Mouse liver polar metabolites across etomidate doses (positive-mode HILIC LC-MS)

Mice received graded doses of etomidate, an imidazole intravenous anaesthetic that enhances GABA-A receptor signalling. The doses ranged from low and high doses used in a conditioned place preference paradigm up to a lethal dose, and control mice received none. The right liver lobe was profiled by untargeted HILIC LC-MS in positive ion mode.

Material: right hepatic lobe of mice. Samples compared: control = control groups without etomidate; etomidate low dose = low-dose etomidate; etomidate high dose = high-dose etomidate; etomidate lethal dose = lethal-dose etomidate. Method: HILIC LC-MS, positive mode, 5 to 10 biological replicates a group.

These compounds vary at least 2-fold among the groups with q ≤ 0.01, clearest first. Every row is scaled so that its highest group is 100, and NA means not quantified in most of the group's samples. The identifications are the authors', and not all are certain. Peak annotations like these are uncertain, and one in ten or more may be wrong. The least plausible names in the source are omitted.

| metabolite | control | etomidate low dose | etomidate high dose | etomidate lethal dose |
| --- | --- | --- | --- | --- |
| Etomidate | <1 | <1 | <1 | 100 |
| Trimethylamine N-oxide | 4 | 59 | 100 | 2 |
| 3-Methylglutarylcarnitine | 100 | 31 | 39 | 5 |
| LPI 18:0 | 12 | 15 | 10 | 100 |
| LPS 18:1 | 24 | 13 | 21 | 100 |
| Xanthosine | 30 | 28 | 12 | 100 |
| LPC 16:1 | 56 | 27 | 34 | 100 |
| Arg-Val | 63 | 61 | 100 | 14 |
| 1-Methylguanosine | 63 | 39 | 34 | 100 |
| LPE 18:1 | 59 | 34 | 49 | 100 |
| LPE 16:1 | 55 | 29 | 64 | 100 |
| UMP | 100 | 83 | 91 | 24 |
| LPC 18:1 | 57 | 31 | 37 | 100 |
| LPI 18:2 | 48 | 25 | 31 | 100 |
| Glutarylcarnitine | 100 | 81 | 90 | 35 |
| Ile-Gln | 37 | 45 | 22 | 100 |
| Phosphocholine | 29 | 100 | 81 | 28 |
| Guanidoacetic acid | 50 | 100 | 76 | 21 |
| PC 32:2 | 73 | 33 | 62 | 100 |
| Ile-Cys | 35 | 42 | 20 | 100 |
| 4-Guanidinobutanoic acid | 37 | 100 | 95 | 23 |
| Tryptophan | 71 | 54 | 39 | 100 |
| LPC 18:2 | 73 | 47 | 37 | 100 |
| LPI 20:4 | 61 | 45 | 32 | 100 |
| Methionine | 49 | 37 | 33 | 100 |
| Leu-Phe | 47 | 49 | 28 | 100 |
| Dimethylglycine | 85 | 96 | 100 | 47 |
| Arg-Phe | 33 | 46 | 31 | 100 |
| Leu-Ala | 56 | 55 | 34 | 100 |
| Ile-Thr | 47 | 40 | 23 | 100 |
| Ile-Trp | 45 | 49 | 28 | 100 |
| Phe-Ala | 47 | 50 | 31 | 100 |
| Methylimidazoleacetic acid | 50 | 33 | 27 | 100 |
| LPS 18:0 | 43 | 48 | 40 | 100 |
| Ala-Leu | 52 | 46 | 34 | 100 |
| N-Acetylarginine | 47 | 88 | 100 | 54 |

Etomidate itself is found only in the lethal-dose livers and is not detected in the low- or high-dose groups, which suggests the drug had cleared before sampling in the non-lethal groups. Trimethylamine N-oxide is far higher in the low- and high-dose groups than in either the controls or the lethal group. Several lysophospholipids (LPI, LPS, LPC and LPE species) peak in the lethal group.